# PE O-16:1_16:0

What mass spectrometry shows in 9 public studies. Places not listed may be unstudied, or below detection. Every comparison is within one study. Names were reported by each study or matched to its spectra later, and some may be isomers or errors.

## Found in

  colorectal tumor (Homo sapiens) [1 study]
  breast cancer xenograft (Homo sapiens with Mus musculus) [1 study]
  breast cancer xenograft (Homo sapiens with Mus musculus with Gallus gallus) [1 study]
  LIM1215 cells (Homo sapiens) [1 study]
  cancer-associated adipocytes (Mus musculus) [1 study]
  heart (Mus musculus) [1 study]
  bone marrow-derived osteoclasts (Mus musculus) [1 study]
  inguinal white adipose tissue (Mus musculus) [1 study]
  kidney (Mus musculus) [1 study]

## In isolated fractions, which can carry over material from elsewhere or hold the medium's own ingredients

  brain, synaptic junctions (Mus musculus) [1 study]